# Lipids identified in cultured mouse renal proximal tubule cells, wild-type and Atg7-deficient

Mouse renal proximal tubule cells, from wild-type animals and from animals lacking the autophagy gene Atg7, were grown in culture. Their lipids were extracted with isopropanol–methanol and profiled by reversed-phase LC-MS/MS. ATG7 is the E1-like enzyme that attaches LC3 and ATG12 to their targets, so cells without it cannot form autophagosomes and cannot deliver lipid droplets and organelles to lysosomes by macroautophagy. This list gives the lipid species identified across both cell types together.

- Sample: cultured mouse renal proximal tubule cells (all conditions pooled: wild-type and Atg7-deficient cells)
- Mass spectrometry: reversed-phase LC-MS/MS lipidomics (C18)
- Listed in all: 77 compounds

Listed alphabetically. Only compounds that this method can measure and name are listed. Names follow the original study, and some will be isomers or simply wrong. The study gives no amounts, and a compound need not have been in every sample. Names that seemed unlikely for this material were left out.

- CAR 16:1
- CAR 18:1
- Cer 18:1;O2/16:0
- Cer 18:1;O2/22:0
- Cer 18:1;O2/24:0
- Cer 18:1;O2/24:1
- CL 18:0_18:1_18:1_18:2
- HexCer 18:1;O2/16:0
- LPC 14:0
- LPC 16:0
- LPC 16:1
- LPC 18:0
- LPC 18:1
- LPC 22:6
- LPE 16:0
- LPE 18:0
- LPE 18:1
- LPE 18:2
- LPE 20:4
- LPE 22:6
- PC 16:0_16:0
- PC 16:0_20:3
- PC 18:0_18:0
- PC 18:1_18:1
- PC 18:2_18:2
- PC O-18:0/18:1
- PC O-18:1/16:0
- PC O-18:1/18:1
- PC O-32:1
- PC O-32:2
- PC O-34:3
- PC O-36:4
- PC O-36:5
- PC O-38:4
- PC O-38:5
- PC O-38:6
- PE 16:0_18:1
- PE 16:0_20:4
- PE 16:1_18:1
- PE 18:0_18:1
- PE 18:0_20:3
- PE 18:0_20:4
- PE 18:0_22:6
- PE 18:1_18:1
- PE 18:1_20:4
- PE O-16:0/22:6
- PE O-16:1_20:4
- PE O-18:0/22:4
- PE O-34:4
- PE O-36:1
- PE O-38:4
- PS 16:1_18:0
- PS 18:1_18:1
- TG 14:0_16:0_16:0
- TG 14:0_16:0_16:1
- TG 14:0_16:0_18:1
- TG 14:0_16:1_18:1
- TG 16:0_16:0_16:0
- TG 16:0_16:0_18:0
- TG 16:0_16:0_18:1
- TG 16:0_16:1_18:1
- TG 16:0_18:0_18:0
- TG 16:0_18:0_18:1
- TG 16:0_18:1_18:3
- TG 16:0_18:1_20:4
- TG 16:0_18:1_22:6
- TG 16:0_18:2_22:6
- TG 16:1_16:1_18:1
- TG 16:1_18:0_18:1
- TG 16:1_18:1_18:1
- TG 16:1_18:1_18:2
- TG 18:0_18:0_18:1
- TG 18:0_18:1_18:1
- TG 18:0_18:1_22:6
- TG 18:1_18:1_18:1
- TG 18:1_18:1_20:1
- TG 18:1_18:1_22:6

The identifications span several membrane classes: diacyl and ether-linked (O-) phosphatidylcholines and phosphatidylethanolamines, many carrying arachidonate (20:4) or docosahexaenoate (22:6), along with their lyso forms, phosphatidylserines, ceramides, a hexosylceramide and a cardiolipin. Storage lipids appear as a large set of triacylglycerols, mostly built from palmitate, stearate and oleate, and two acylcarnitines point to fatty acid transport into mitochondria. No amounts are given, so the list shows which lipids were identified, not how abundant they are.